Liver lipids of castrated versus sham-operated male mice (Mus musculus), negative-mode LC-MS/MS

Male mice were either gonadectomized or sham-operated and then given vehicle, and lipids were extracted from their livers for untargeted reversed-phase LC-MS/MS in negative ion mode. Removing the testes removes the main source of circulating testosterone. Many liver lipid pathways differ between the sexes, partly because androgens shape the male pattern of hepatic gene expression, so castration tests which male liver traits depend on the testes.

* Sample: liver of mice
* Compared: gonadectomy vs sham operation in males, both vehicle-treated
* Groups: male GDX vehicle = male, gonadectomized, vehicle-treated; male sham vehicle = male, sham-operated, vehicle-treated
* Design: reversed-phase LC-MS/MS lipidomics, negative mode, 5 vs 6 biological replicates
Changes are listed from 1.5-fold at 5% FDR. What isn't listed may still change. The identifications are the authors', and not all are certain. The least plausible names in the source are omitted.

Of 170 compounds compared, 1 was higher and none lower in “male GDX vehicle” than in “male sham vehicle”.

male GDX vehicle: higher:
* HexCer 18:1;O2/18:0; 2.3-fold, 5/5 agree, q=0.03

A hexosylceramide carrying a C18:0 fatty acid on a sphingosine base is higher after castration. The hexose head group may be glucose or galactose, since this method does not tell them apart.